## Lipid species in serum from healthy adults (reversed-phase LC-MS, positive ion mode)

Lipids were extracted from the serum of healthy adults, who served as controls in a study of multiple myeloma. Species were separated by reversed-phase chromatography, detected by high-resolution mass spectrometry in positive ion mode and annotated by class and fatty acyl composition. Positive mode favours phosphatidylcholines, lysophosphatidylcholines, sphingomyelins and triacylglycerols, which are major components of circulating lipoproteins.

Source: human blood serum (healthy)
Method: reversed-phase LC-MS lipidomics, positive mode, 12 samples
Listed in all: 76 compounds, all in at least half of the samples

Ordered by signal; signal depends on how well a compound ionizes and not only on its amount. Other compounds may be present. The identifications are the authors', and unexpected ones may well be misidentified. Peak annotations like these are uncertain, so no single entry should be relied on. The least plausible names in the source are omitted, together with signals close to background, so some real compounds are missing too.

PC 16:0_18:2; TG 16:0_18:1_18:2; PC 18:0_18:2; LPC 16:0; TG 16:0_18:2_18:2; PC 34:1; PC 18:1_18:2; PC 36:4; PC 18:0_20:4; SM 34:1;O2; LPC 18:0; PC 16:0_22:6; TG 16:0_18:1_18:1; TG 18:0_18:2_18:2.
TG 14:0_16:0_16:1; TG 14:0_16:0_18:0; TG 16:0_16:1_18:1; LPC 18:1; TG 14:0_16:0_16:0; TG 16:0_16:0_16:1; TG 18:1_18:2_18:2; TG 16:0_16:1_18:0; TG 15:0_16:0_16:0; PC 36:3; TG 16:0_18:1_20:4; SM 42:2;O2; TG 14:0_16:0_18:2; TG 16:0_16:0_18:0.
LPC 18:2; TG 15:0_16:0_16:1; TG 16:0_18:2_18:3; PC 38:3; TG 14:0_15:0_16:0; TG 18:1_18:2_18:3; SM 40:1;O2; TG 16:0_16:1_18:2; TG 18:0_18:1_18:2; PC 18:1_20:4; PC 36:1; TG 14:0_14:0_16:0; PC 18:2_18:2; TG 16:0_18:0_18:0.
TG 16:0_18:0_18:1; PC 32:1; PC 38:4; SM 42:1;O2; TG 16:0_18:2_20:4; TG 18:0_18:1_18:1; SM 40:2;O2; TG 14:0_18:1_18:3; LPC 20:4; TG 18:0_18:2_20:4; SM 36:1;O2; SM 34:2;O2; TG 18:2_18:2_18:3; PC 40:5.
SM 38:1;O2; PC 38:2; TG 16:0_18:2_22:5; TG 14:0_16:0_20:4; SM 36:2;O2; Cer 18:1;O2/24:0; LPC 16:1; SM 32:1;O2; TG 16:1_18:2_20:4; PC 16:0_20:3; LPC 20:3; PC 40:4; SM 38:2;O2; SM 34:0;O2.
LPC 14:0; PC 30:0; LPC 18:3; LPC 20:2; LPC 20:1; PC 32:0.

PC 16:0_18:2 gives by far the strongest signal, and lysophosphatidylcholine 16:0 is the leading lysophospholipid. The strongest triacylglycerol, TG 16:0_18:1_18:2, combines palmitate, oleate and linoleate, and SM 34:1;O2 is the leading sphingomyelin. Because ionization efficiency differs between lipid classes, intensities can be compared within a class more safely than between classes.